PC 14:0_16:1

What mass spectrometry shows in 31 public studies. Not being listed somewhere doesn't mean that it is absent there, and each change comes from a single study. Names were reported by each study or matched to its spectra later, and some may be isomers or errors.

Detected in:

blood plasma (Homo sapiens): 2 studies
blood serum (Capra hircus): 1 study
whole adult (Drosophila melanogaster): 1 study
HCT116 cells (Homo sapiens): 1 study
blood (Homo sapiens): 1 study
HEK293T cells (Homo sapiens): 1 study
iPSC-derived brain organoids (Homo sapiens): 1 study
colorectal tumor (Homo sapiens): 1 study
breast cancer xenograft (Homo sapiens with Mus musculus): 1 study
breast cancer xenograft (Homo sapiens with Mus musculus with Gallus gallus): 1 study
LIM1215 cells (Homo sapiens): 1 study
NCI-H460 cells (Homo sapiens): 1 study
HEC-1-B cells (Homo sapiens): 1 study
SH-SY5Y cells (Homo sapiens): 1 study
blood serum (Homo sapiens): 1 study
gingiva (Homo sapiens): 1 study
HepG2 cells (Homo sapiens): 1 study
OVCAR-8 cells (Homo sapiens): 1 study
PANC-1 cells (Homo sapiens): 1 study
SW1990 cells (Homo sapiens): 1 study
lung (Mus musculus): 1 study
bone marrow-derived dendritic cells (Mus musculus): 1 study
skin wound (Mus musculus): 1 study
colon (Mus musculus): 1 study
MC3T3-E1 cells (Mus musculus): 1 study
liver (Mus musculus): 1 study
subcutaneous adipose tissue (Mus musculus): 1 study
eye (Mus musculus): 1 study
retina (Mus musculus): 1 study
skeletal muscle satellite cells (Ovis aries): 1 study
liver (Rattus norvegicus): 1 study
liver (Silurus meridionalis): 1 study

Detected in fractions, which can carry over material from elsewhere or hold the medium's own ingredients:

flight muscle, mitochondria (Drosophila melanogaster): 1 study

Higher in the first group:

insulin adipogenic induction vs uninduced [cultured skeletal muscle satellite cells isolated from longissimus dorsi of 1-day-old Hu sheep]: 1.6-fold (n=6)
Rhein hydrogel vs vehicle [biofilm-infected diabetic skin wound tissue of C57BL/6J mice]: 1.9-fold (n=3)

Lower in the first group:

LPS-induced acute lung injury vs PBS [lung tissue of mice]: 2.1-fold (n=10)
high-fat diet vs normal diet, both with vehicle [abdominal subcutaneous adipose tissue of C57BL/6J mice]: 1.9-fold (n=6)